== Metabolites of natural mixed forage from a non-saline alpine pasture in Qinghai, China (HILIC LC-MS, negative mode) ==

Above-ground herbage was cut from sampling squares on a natural, non-saline alpine pasture in Haiyan County, Qinghai, at about 3100 m in late summer. The pasture is a mixed plant community of about twenty species, so each sample reflects several plants together. The samples were frozen, extracted with methanol, acetonitrile and water, and surveyed by untargeted HILIC mass spectrometry.

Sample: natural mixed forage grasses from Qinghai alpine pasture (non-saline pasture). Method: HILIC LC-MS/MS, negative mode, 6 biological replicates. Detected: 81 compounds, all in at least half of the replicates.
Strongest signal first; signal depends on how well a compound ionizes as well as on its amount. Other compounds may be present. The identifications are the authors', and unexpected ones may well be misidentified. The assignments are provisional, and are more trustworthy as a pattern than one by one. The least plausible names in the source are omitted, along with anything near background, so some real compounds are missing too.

Sucrose; 9,12,13-TriHODE; Quinic acid; Palmitic acid; 9-HOTrE; Feruloylquinic acid (tentative); Stearic acid; Tricin; FA 18:2;O2; Coumaroylquinic acid (tentative); Chlorogenic acid; Pantothenic acid; cis-Aconitic acid; Threonic acid; Isoleucine.
Pinitol; Raffinose; LPA 18:1; 16-Hydroxyhexadecanoic acid; Citramalic acid; Phenylalanine; PG 16:0_18:1; Chrysoeriol; Feruloyl hexoside (tentative); myo-Inositol; Glutamine; Isoorientin; PG 18:2_18:2; Luteolin; LPE 16:0.
LPE 18:2; Kaempferol; Sinapic acid; Succinic acid; Myristic acid; Proline; Salicylic acid; Coumaroyl hexoside (tentative); Luteolin 7-glucuronide; Glucose; Glutamic acid; Lauric acid; 12,13-DiHOME; 9,10-DiHOME; Isovitexin.
Glyceric acid; Palmitoleic acid; Arachidic acid; Isorhamnetin 3-galactoside; Aspartic acid; Inosine; Guanosine; 2-Oxoglutaric acid; N-Acetylglutamic acid; 2-Isopropylmalic acid; PC 34:3; 3,5-Dicaffeoylquinic acid; Orotic acid; PE 18:0_18:2; 4-Hydroxycinnamic acid.
Methionine; Azelaic acid; Epicatechin; Protocatechuic acid; PE 36:4; PC 36:6; Rutin; PC 16:0_18:1; Galactinol; Isoquercitrin; LPA 16:0; LPE 18:1; Glutathione disulfide; LPC 16:0; PE.
Lignoceric acid; UMP; UDP-glucose; Allantoic acid; NAD+; GMP.

Sucrose, quinic acid and fatty acids lead the list. They are joined by oxidized linolenic-acid products (9,12,13-TriHODE, 9-HOTrE) and by hydroxycinnamoyl-quinic esters such as chlorogenic, feruloylquinic and coumaroylquinic acids. The flavone tricin, characteristic of grasses, ranks high, with chrysoeriol, luteolin and flavonoid glycosides such as isoorientin further down.